4-Methylhexanoic acid

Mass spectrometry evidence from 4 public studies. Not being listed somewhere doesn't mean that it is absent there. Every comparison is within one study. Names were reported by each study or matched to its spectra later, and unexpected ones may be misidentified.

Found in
- feces (Homo sapiens)  3 studies
- blood plasma (Homo sapiens)  1 study

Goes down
- inflammatory bowel disease vs healthy controls, in human feces: 1.6x (n=43)